DG 16:0_20:4

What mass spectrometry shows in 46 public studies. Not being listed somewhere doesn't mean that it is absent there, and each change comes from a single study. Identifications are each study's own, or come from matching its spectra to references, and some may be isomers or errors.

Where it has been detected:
  liver (Mus musculus)  6 studies
  blood plasma (Homo sapiens)  5 studies
  blood serum (Mus musculus)  2 studies
  blood plasma (Mus musculus)  2 studies
  kidney marrow (Danio rerio)  1 study
  aortic valve (Homo sapiens)  1 study
  HEK293T cells (Homo sapiens)  1 study
  iPSC-derived brain organoids (Homo sapiens)  1 study
  colorectal tumor (Homo sapiens)  1 study
  LIM1215 cells (Homo sapiens)  1 study
  N/TERT-1 cells (Homo sapiens)  1 study
  bronchial epithelial lining fluid (Homo sapiens)  1 study
  sputum (Homo sapiens)  1 study
  Ramos cells (Homo sapiens)  1 study
  feces (Homo sapiens)  1 study
  gingiva (Homo sapiens)  1 study
  meningioma (Homo sapiens)  1 study
  blood serum (Homo sapiens)  1 study
  cerebral cortex (Homo sapiens)  1 study
  corpus callosum (Homo sapiens)  1 study
  EO771 cells (Mus musculus)  1 study
  heart (Mus musculus)  1 study
  skin wound (Mus musculus)  1 study
  spleen B cells (Mus musculus)  1 study
  colon (Mus musculus)  1 study
  C2C12 cells (Mus musculus)  1 study
  hepatocytes (Mus musculus)  1 study
  brain (Mus musculus)  1 study
  epididymal white adipose tissue (Mus musculus)  1 study
  skeletal muscle (Mus musculus)  1 study
  visceral white adipose tissue (Mus musculus)  1 study
  embryonic stem cells (Mus musculus)  1 study
  kidney (Mus musculus)  1 study
  bone marrow-derived megakaryocytes (Mus musculus)  1 study
  cerebral cortex (Mus musculus)  1 study
  macrophages (Mus musculus)  1 study
  skeletal muscle satellite cells (Ovis aries)  1 study
  left ventricle (Papio anubis)  1 study
  liver (Sus scrofa)  1 study
  blubber (Tursiops truncatus)  1 study

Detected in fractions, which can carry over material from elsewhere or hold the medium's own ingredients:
  Huh7 cells, Golgi apparatus (Homo sapiens)  1 study

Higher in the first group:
  human EDTA blood plasma from adults in HLA-identical sibling stem cell transplant pairs; transplant recipients without GVHD (day 90) vs healthy sibling donors: 1.7× (n=30)
  human EDTA blood plasma from adults in HLA-identical sibling stem cell transplant pairs; transplant recipients at acute GVHD onset vs healthy sibling donors: 2.1× (n=26)
  blood serum of adult male C57BL/6J mice; high-fat diet vs standard diet, wild type: 2× (n=4)
  liver of mice; methionine-choline deficient diet vs control diet: 2.5× (n=6)
  megakaryocytes from bone marrow of C57BL/6J mice; day 7 thrombopoietin culture vs freshly isolated day 0: 1.9× (n=3)

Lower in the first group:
  mouse EO771 breast cancer cells; palmitoleic acid (5 µM, 2 days) vs DMSO: 4.5× (n=3)